# 18-Methylnonadecanoic acid

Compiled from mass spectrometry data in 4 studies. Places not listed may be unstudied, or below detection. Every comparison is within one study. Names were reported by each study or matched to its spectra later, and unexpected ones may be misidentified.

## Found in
• feces (Homo sapiens)  1 study
• meconium (Homo sapiens)  1 study
• blood serum (Mus musculus)  1 study
• cecal contents (Mus musculus)  1 study
• feces (Mus musculus)  1 study

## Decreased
• antibiotic treatment vs untreated — feces of female C57BL/6J mice — 1.7-fold (n=8)